Title: 5-HETE

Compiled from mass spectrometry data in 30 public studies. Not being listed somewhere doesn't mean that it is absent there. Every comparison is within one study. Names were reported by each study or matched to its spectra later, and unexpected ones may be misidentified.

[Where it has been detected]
• blood serum (Mus musculus) [5 studies]
• blood plasma (Homo sapiens) [2 studies]
• blood serum (Homo sapiens) [2 studies]
• heart (Mus musculus) [2 studies]
• colon (Mus musculus) [2 studies]
• brain (Mus musculus) [2 studies]
• blood serum (Felis catus) [1 study]
• HD11 cells (Gallus gallus) [1 study]
• myometrium (Homo sapiens) [1 study]
• 786-O xenograft tumor (Homo sapiens with Mus musculus) [1 study]
• heart left ventricle (Mus musculus) [1 study]
• skin (Mus musculus) [1 study]
• microglia (Mus musculus) [1 study]
• liver (Mus musculus) [1 study]
• blood plasma (Mus musculus) [1 study]
• bronchoalveolar lavage fluid (Mus musculus) [1 study]
• placenta (Mus musculus) [1 study]
• fetal serum (Mus musculus) [1 study]
• bronchoalveolar lavage fluid (Mus musculus with Influenza A virus) [1 study]
• cerebral cortex (Mus musculus) [1 study]
• feces (Mus musculus) [1 study]
• longissimus dorsi muscle (Ovis aries) [1 study]
• feces (Rattus norvegicus) [1 study]

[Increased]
• influenza PR8 infection (19 days) vs mock (PBS, 19 days) [bronchoalveolar lavage fluid of C57BL/6 mice]: 2.5-fold (n=4)
• influenza PR8 infection (6 days) vs mock (PBS, 19 days) [bronchoalveolar lavage fluid of C57BL/6 mice]: 7.1-fold (n=4)
• influenza PR8 infection (9 days) vs mock (PBS, 19 days) [bronchoalveolar lavage fluid of C57BL/6 mice]: 6.7-fold (n=4)
• influenza PR8 infection (11 days) vs mock (PBS, 19 days) [bronchoalveolar lavage fluid of C57BL/6 mice]: 5.5-fold (n=4)
• influenza PR8 infection (13 days) vs mock (PBS, 19 days) [bronchoalveolar lavage fluid of C57BL/6 mice]: 3.3-fold (n=3)
• influenza PR8 infection (day 3) vs PBS mock [bronchoalveolar lavage fluid of C57BL/6 mice]: 4.5-fold (n=5)
• influenza PR8 infection (day 6) vs PBS mock [bronchoalveolar lavage fluid of C57BL/6 mice]: 12-fold (n=5)
• influenza PR8 infection (day 9) vs PBS mock [bronchoalveolar lavage fluid of C57BL/6 mice]: 13-fold (n=5)
• influenza PR8 infection (day 11) vs PBS mock (day 11) [bronchoalveolar lavage fluid of C57BL/6 mice]: 4-fold (n=5)
• influenza X31 day 3 vs mock (PBS, day 13) [bronchoalveolar lavage fluid of C57BL/6 mice]: 2.3-fold (n=4)
• influenza X31 day 5 vs mock (PBS, day 13) [bronchoalveolar lavage fluid of C57BL/6 mice]: 2.8-fold (n=4)
• influenza X31 day 7 vs mock (PBS, day 13) [bronchoalveolar lavage fluid of C57BL/6 mice]: 1.9-fold (n=4)
• influenza PR8 day 6 vs mock (PBS, day 13) [bronchoalveolar lavage fluid of C57BL/6 mice]: 6.4-fold (n=4)
• influenza PR8 day 9 vs mock (PBS, day 13) [bronchoalveolar lavage fluid of C57BL/6 mice]: 3.3-fold (n=4)
• high-fat diet vs standard diet, NQO1 transgenic [liver of adult male C57BL/6J mice]: 2.3-fold (n=5)

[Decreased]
• ERRα knockout vs wild type [hearts of 15-week-old male FVB mice]: 1.6-fold (n=8)
• ErbB2 knock-in plus ERRα knockout vs wild type [hearts of 15-week-old male FVB mice]: 2.2-fold (n=8)
• ErbB2 knock-in plus ERRα knockout vs ErbB2 knock-in alone [hearts of 15-week-old male FVB mice]: 2.3-fold (n=8)